# Metabolites identified in induced sputum from people with COPD and healthy controls

Induced sputum was collected from people with stable chronic obstructive pulmonary disease (COPD) and age-matched healthy controls at two hospitals in southern China. The viscous sputum plugs were separated from saliva, treated with dithiothreitol, and kept only if they showed little oropharyngeal contamination. The cell-free supernatant was then surveyed by untargeted liquid chromatography–mass spectrometry. The study asked how airway microbes shape host metabolism, with particular interest in tryptophan breakdown products such as indole-3-acetic acid, which airway bacteria like lactobacilli can make.

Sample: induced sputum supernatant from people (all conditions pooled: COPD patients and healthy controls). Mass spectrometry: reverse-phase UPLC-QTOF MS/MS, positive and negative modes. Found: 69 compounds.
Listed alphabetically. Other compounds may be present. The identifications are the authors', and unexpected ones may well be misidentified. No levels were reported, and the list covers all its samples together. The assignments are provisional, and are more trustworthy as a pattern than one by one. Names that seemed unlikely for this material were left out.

- 2-Aminoadipic acid
- 2-Oxoglutaric acid
- 4-Hydroxybenzoic acid
- 4-Hydroxyphenylacetic acid
- 5'-Methylthioadenosine
- Adenine
- Adenosine
- Alanine
- AMP
- Arachidonic acid
- Arginine
- Benzoic acid
- Butyric acid
- Carnitine
- Cholesterol
- Choline
- cis-Aconitic acid
- Citric acid
- CMP
- Cortisol
- Cortisone
- Creatine
- Creatinine
- Cystine
- Cytidine
- Fumaric acid
- Gluconic acid
- Glucose
- Glutamic acid
- Glutamine
- Glutathione
- Glutathione disulfide
- Guanine
- Guanosine
- Histidine
- Hypoxanthine
- Indole-3-acetic acid
- Inosine
- Isoleucine
- Kynurenine
- Leucine
- Lysine
- Methionine
- N-Acetylglucosamine
- Nicotinamide
- Nicotinic acid
- Oleic acid
- Ornithine
- Palmitic acid
- Phenylalanine
- Phosphate
- Pipecolic acid
- Proline
- Pyruvic acid
- Spermine
- Sphinganine
- Sphingosine
- Succinic acid
- Taurine
- Thymidine
- Tryptophan
- Tyrosine
- UMP
- Uracil
- Uric acid
- Uridine
- Urocanic acid
- Valine
- Xanthine

The names cover amino acids, purine and pyrimidine bases and nucleosides, tricarboxylic acid cycle intermediates, glutathione in reduced and oxidized forms, and steroids such as cortisol and cortisone. Tryptophan appears alongside two of its breakdown routes, kynurenine on the host side and indole-3-acetic acid, which is largely microbial. Sputum mixes airway secretions, inflammatory and epithelial cells and resident microbes, so any one compound may come from host or bacteria.